**Rectal content metabolites in long-lived dairy cows with high versus low milk yield (positive-ion LC-MS)**

Rectal contents from long-lived dairy cows that kept either high or low milk yield were compared by untargeted reverse-phase LC-MS in positive ion mode. The study examined whether hindgut microbial metabolism relates to sustained productivity.

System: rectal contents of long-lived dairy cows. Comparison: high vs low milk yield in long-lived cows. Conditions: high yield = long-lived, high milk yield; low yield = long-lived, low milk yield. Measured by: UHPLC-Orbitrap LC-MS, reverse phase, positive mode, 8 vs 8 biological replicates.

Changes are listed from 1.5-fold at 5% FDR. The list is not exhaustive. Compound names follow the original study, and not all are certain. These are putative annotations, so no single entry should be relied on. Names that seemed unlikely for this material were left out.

Of 97 compounds compared, none was higher and 1 lower in “high yield” than in “low yield”.

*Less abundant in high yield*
- Glu-Ile [3.1x]

Few differences pass the strict test; the dipeptide Glu-Ile is lower in high-yielding cows. This fits the broader finding that hindgut fermentation and microbial diversity were similar between the yield groups.